# Ferulic acid 4-O-glucoside

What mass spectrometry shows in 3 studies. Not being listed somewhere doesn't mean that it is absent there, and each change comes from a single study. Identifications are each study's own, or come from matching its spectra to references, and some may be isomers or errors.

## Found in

* leaf (Ginkgo biloba) — 1 study
* leaf (Nicotiana tabacum) — 1 study
* root (Nicotiana tabacum) — 1 study

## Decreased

* chemical plus organic fertilizer vs chemical fertilizer alone — roots of Nicotiana tabacum plants grown in rhizoboxes — 2× (n=3)